2-Aminoadipic acid (entries 1 to 188 of 376)

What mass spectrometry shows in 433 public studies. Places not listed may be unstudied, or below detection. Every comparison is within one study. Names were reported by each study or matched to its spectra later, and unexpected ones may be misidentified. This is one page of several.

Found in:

- blood serum (Mus musculus); 29 studies
- liver (Mus musculus); 28 studies
- blood plasma (Homo sapiens); 23 studies
- feces (Homo sapiens); 23 studies
- feces (Mus musculus); 23 studies
- blood serum (Homo sapiens); 19 studies
- blood plasma (Mus musculus); 13 studies
- urine (Homo sapiens); 12 studies
- cecal contents (Mus musculus); 5 studies
- colon contents (Mus musculus); 5 studies
- blood serum (Rattus norvegicus); 5 studies
- cecal contents (Gallus gallus); 4 studies
- intestinal contents (Mus musculus); 4 studies
- heart (Mus musculus); 4 studies
- brain (Mus musculus); 4 studies
- kidney (Mus musculus); 4 studies
- blood serum (Sus scrofa); 4 studies
- leaf (Arabidopsis thaliana); 3 studies
- blood plasma (Bos taurus); 3 studies
- root (Glycine max); 3 studies
- cerebral cortex (Mus musculus); 3 studies
- blood plasma (Rattus norvegicus); 3 studies
- leaf (Arabidopsis thaliana with Pseudomonas syringae); 2 studies
- feces (Bos taurus); 2 studies
- rumen fluid (Bos taurus); 2 studies
- whole organism (Caenorhabditis elegans); 2 studies
- intestinal contents (Cyprinus carpio); 2 studies
- larva (Danio rerio); 2 studies
- liver (Eleutheronema tetradactylum); 2 studies
- HEK293 cells (Homo sapiens); 2 studies
- saliva (Homo sapiens); 2 studies
- colon (Homo sapiens); 2 studies
- sputum (Homo sapiens); 2 studies
- cultured cells (Komagataella phaffii); 2 studies
- blood plasma (Macaca mulatta with Plasmodium knowlesi); 2 studies
- hippocampus (Mus musculus); 2 studies
- hepatocellular carcinoma (Mus musculus); 2 studies
- colon (Mus musculus); 2 studies
- gastrocnemius muscle (Mus musculus); 2 studies
- bone marrow-derived macrophages (Mus musculus); 2 studies
- quadriceps muscle (Mus musculus); 2 studies
- embryonic fibroblasts (Mus musculus); 2 studies
- liver (Oncorhynchus mykiss); 2 studies
- liver (Rattus norvegicus); 2 studies
- cultured cells (Saccharomyces cerevisiae); 2 studies
- cultured cells (Schizosaccharomyces pombe); 2 studies
- immature Sertoli cells (Sus scrofa); 2 studies
- feces (Sus scrofa); 2 studies
- salivary gland (Aedes aegypti); 1 study
- skin (Ahaetulla prasina); 1 study
- cultured cells (Alexandrium pacificum); 1 study
- leaf (Amaranthus caudatus); 1 study
- leaf (Amaranthus cruentus); 1 study
- jejunal contents (Anas platyrhynchos); 1 study
- skin (Anas platyrhynchos); 1 study
- larva (Anisakis simplex); 1 study
- whole body (Anopheles coluzzii with Plasmodium falciparum); 1 study
- embryo (Anopheles gambiae); 1 study
- hindgut (Apis mellifera); 1 study
- hemolymph (Apis mellifera); 1 study
- leaf (Arabidopsis thaliana with Botrytis cinerea); 1 study
- mycelium (Aspergillus fumigatus); 1 study
- fruiting body (Auricularia heimuer); 1 study
- taproot (Beta vulgaris); 1 study
- hemolymph (Bombus terrestris); 1 study
- whole organism (Bombyx mori); 1 study
- whole larva (Bombyx mori); 1 study
- jejunum (Bos grunniens); 1 study
- jejunum (Bos grunniens with Escherichia coli); 1 study
- jejunum (Bos grunniens with Escherichia coli with Pediococcus pentosaceus); 1 study
- rectal contents (Bos taurus); 1 study
- mammary gland (Bos taurus); 1 study
- milk (Bos taurus); 1 study
- blood serum (Bos taurus); 1 study
- young adult (Caenorhabditis elegans); 1 study
- leaf (Camellia lanceoleosa); 1 study
- root (Camellia lanceoleosa); 1 study
- stem (Camellia lanceoleosa); 1 study
- flower (Camellia lanceoleosa); 1 study
- seed coat (Camellia lanceoleosa); 1 study
- seed kernel (Camellia lanceoleosa); 1 study
- leaf (Camellia sinensis); 1 study
- cultured cells (Candida glabrata); 1 study
- ovary (Canis lupus familiaris); 1 study
- skin (Capra hircus); 1 study
- rumen fluid (Capra hircus); 1 study
- rectal contents (Capra hircus); 1 study
- feces (Capra hircus); 1 study
- blood serum (Capra hircus); 1 study
- ovary (Capra hircus); 1 study
- uterus (Capra hircus); 1 study
- feces (Cervus elaphus); 1 study
- antler tip mesenchyme (Cervus nippon); 1 study
- seed (Chenopodium album); 1 study
- seed (Chenopodium formosanum); 1 study
- seed (Chenopodium quinoa); 1 study
- oocytes (Crassostrea gigas); 1 study
- root (Cucurbita pepo); 1 study
- mycelium (Cytospora chrysosperma); 1 study
- whole body (Drosophila melanogaster); 1 study
- hemolymph (Drosophila melanogaster); 1 study
- intestine (Eleutheronema tetradactylum); 1 study
- epidermis (Epinephelus fuscoguttatus x Epinephelus lanceolatus); 1 study
- blood plasma (Equus caballus); 1 study
- floral nectar (Eriobotrya japonica); 1 study
- honey (Eriobotrya japonica); 1 study
- cultured cells (Escherichia coli); 1 study
- feces (Felis catus); 1 study
- mycelium (Fusarium oxysporum); 1 study
- blood plasma (Gallus gallus); 1 study
- blood plasma (Gallus gallus with Mycoplasma synoviae); 1 study
- blood serum (Gallus gallus); 1 study
- seminal plasma (Gallus gallus); 1 study
- feces (Gallus gallus); 1 study
- liver (Gallus gallus); 1 study
- leaf (Ginkgo biloba); 1 study
- hypocotyl (Glycine max with Rhizoctonia solani); 1 study
- fermented soybean (Glycine max); 1 study
- tempeh (Glycine max with Rhizopus sp.); 1 study
- leaf (Glycine max); 1 study
- seed (Glycine max); 1 study
- stem (Glycine max); 1 study
- liver (Homo sapiens); 1 study
- T47D cells (Homo sapiens); 1 study
- HAP1 cells (Homo sapiens); 1 study
- NCI-H2452 cells (Homo sapiens); 1 study
- vagina (Homo sapiens); 1 study
- brain organoids (Homo sapiens); 1 study
- Huh7 cells (Homo sapiens); 1 study
- colostrum (Homo sapiens); 1 study
- U2OS cells (Homo sapiens); 1 study
- dried blood spot (Homo sapiens); 1 study
- stomach (Homo sapiens); 1 study
- AGS cells (Homo sapiens); 1 study
- THLE-2 cells (Homo sapiens); 1 study
- cerebrospinal fluid (Homo sapiens); 1 study
- skin fibroblasts (Homo sapiens); 1 study
- tear fluid (Homo sapiens); 1 study
- glioma cells (Homo sapiens); 1 study
- pluripotent stem cells (Homo sapiens); 1 study
- definitive endoderm (Homo sapiens); 1 study
- kidney (Homo sapiens); 1 study
- biliary organoids (Homo sapiens); 1 study
- corneal epithelial cells (Homo sapiens); 1 study
- corneal epithelial cells (Homo sapiens with Panax notoginseng); 1 study
- A2780/DDP cells (Homo sapiens); 1 study
- breast (Homo sapiens); 1 study
- bronchial epithelial lining fluid (Homo sapiens); 1 study
- Ramos cells (Homo sapiens); 1 study
- breast milk (Homo sapiens); 1 study
- PC-3M cells (Homo sapiens); 1 study
- skin (Homo sapiens); 1 study
- HEK293T cells (Homo sapiens); 1 study
- patient-derived xenograft tumor (Homo sapiens with Mus musculus); 1 study
- breast tumor (Homo sapiens); 1 study
- MIA PaCa-2 cells (Homo sapiens); 1 study
- SCC13 cells (Homo sapiens); 1 study
- semen (Homo sapiens); 1 study
- MCF-7 cells (Homo sapiens); 1 study
- MDA-MB-231 cells (Homo sapiens); 1 study
- NCI-H295R cells (Homo sapiens); 1 study
- glioblastoma xenograft (Homo sapiens with Mus musculus); 1 study
- nasal mucus (Homo sapiens); 1 study
- H9 embryonic stem cells (Homo sapiens); 1 study
- ascending aorta (Homo sapiens); 1 study
- OVCAR-8 cells (Homo sapiens); 1 study
- 786-O cells (Homo sapiens); 1 study
- blood (Homo sapiens); 1 study
- red blood cells (Homo sapiens); 1 study
- THP-1 cells (Homo sapiens); 1 study
- pancreas (Homo sapiens); 1 study
- Panc 10.05 cells (Homo sapiens); 1 study
- HepG2 cells (Homo sapiens); 1 study
- ISE6 cells (Ixodes scapularis); 1 study
- ISE6 cells (Ixodes scapularis with Anaplasma phagocytophilum); 1 study
- ISE6 cells (Ixodes scapularis with Borrelia burgdorferi); 1 study
- ISE6 cells (Ixodes scapularis with Rickettsia buchneri); 1 study
- blood plasma (Macaca fascicularis with Plasmodium knowlesi); 1 study
- bone marrow plasma (Macaca fascicularis with Plasmodium knowlesi); 1 study
- blood plasma (Macaca mulatta with Plasmodium coatneyi); 1 study
- bone marrow plasma (Macaca mulatta with Plasmodium knowlesi); 1 study
- feces (Manis javanica with Manis pentadactyla); 1 study
- seed (Medicago truncatula); 1 study
- duodenal contents (Mus musculus); 1 study
- jejunal contents (Mus musculus); 1 study
- ileal contents (Mus musculus); 1 study
- skin (Mus musculus); 1 study
- blood (Mus musculus); 1 study